# Metabolites detected in a bovine Pasteurella multocida isolate by positive-mode reverse-phase LC-MS

Pasteurella multocida is a Gram-negative pathogen that causes bovine respiratory disease. A cattle isolate was grown in brain heart infusion broth to exponential phase, either untreated, with a sub-inhibitory dose of the fluoroquinolone enrofloxacin, or with enrofloxacin plus the acyl-homoserine lactone quorum-sensing signal C6. Cell extracts were profiled by untargeted LC-MS. The list gives the compounds named across all conditions together, without amounts.

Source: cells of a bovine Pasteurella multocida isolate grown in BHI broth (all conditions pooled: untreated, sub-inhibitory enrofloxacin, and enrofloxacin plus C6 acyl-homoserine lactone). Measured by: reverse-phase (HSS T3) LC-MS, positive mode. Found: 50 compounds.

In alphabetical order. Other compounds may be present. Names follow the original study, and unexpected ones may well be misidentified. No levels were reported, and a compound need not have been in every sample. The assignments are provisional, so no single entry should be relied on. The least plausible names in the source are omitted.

- 5'-Methylthioadenosine
- Acetyl-CoA
- Adenosine
- Alanine
- Arginine
- Biotin
- Cadaverine
- Choline
- Citric acid
- Coenzyme A
- Coproporphyrin III
- Creatinine
- Cytosine
- Deoxyadenosine
- Dephospho-CoA
- FAD
- Glu-Leu
- Glutathione
- Gly-Leu
- Guanine
- Guanosine
- Ile-Asp
- Ile-Leu
- Ile-Pro
- Leu-Ala
- Leu-Gly
- Leu-Val
- LPE 14:0
- LPE 16:0
- Lysine
- Methionine
- N6-Methyladenosine
- NAD+
- Nicotinamide
- Pantothenic acid
- PE 14:0_14:0
- PG 16:0_16:1
- PG 16:0_18:1
- Phe-Val
- Phosphate
- Pro-Phe
- Pro-Trp
- Pyridoxal 5'-phosphate
- Pyroglutamic acid
- Spermidine
- Thiamine
- Tryptophan
- Tyrosine
- Uracil
- Val-Val

Phosphatidylglycerols and a phosphatidylethanolamine, along with lysophosphatidylethanolamines, match the main phospholipid classes of Gram-negative membranes. The polyamines cadaverine and spermidine are also present. Many short dipeptides were detected, and these may partly come from the peptone-rich broth, as vitamins like thiamine and biotin can.